Title: Polar metabolites in Acidithiobacillus ferrooxidans BY-3 cells grown with and without arsenic (HILIC, positive ion mode)

Acidithiobacillus ferrooxidans is an acid-loving chemolithoautotrophic bacterium that gains energy by oxidizing ferrous iron and reduced sulfur compounds. It is widely used in bioleaching of metal ores and tolerates arsenic. Strain BY-3 was grown in acidic 9K medium with or without added arsenic and harvested in logarithmic growth. The cells were washed to remove medium and iron precipitates, and their extracts were profiled by untargeted LC-MS.

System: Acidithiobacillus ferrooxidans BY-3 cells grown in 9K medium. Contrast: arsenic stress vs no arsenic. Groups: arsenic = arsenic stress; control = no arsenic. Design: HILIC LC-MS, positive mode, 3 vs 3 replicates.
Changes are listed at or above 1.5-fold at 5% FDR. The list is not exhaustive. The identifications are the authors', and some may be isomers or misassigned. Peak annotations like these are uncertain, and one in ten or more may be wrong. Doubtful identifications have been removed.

Of 30 compounds compared, 1 was higher and 3 lower in “arsenic” than in “control”.

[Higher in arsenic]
{"molecule": "Deoxyadenosine", "fold_change": "4.5x", "same_direction_in": "3/3"}

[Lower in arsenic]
{"compound": "Glutamic acid", "fold_change": "26x", "same_direction_in": "3/3"}
{"compound": "O-Succinylhomoserine", "fold_change": "18x", "same_direction_in": "3/3"}
{"compound": "Nicotinic acid", "fold_change": "4.4x", "same_direction_in": "3/3"}

Glutamic acid and O-succinylhomoserine, an intermediate of methionine biosynthesis, are lower in arsenic-stressed cells, while deoxyadenosine is higher. Names come from database matching in an untargeted survey, so individual assignments are tentative.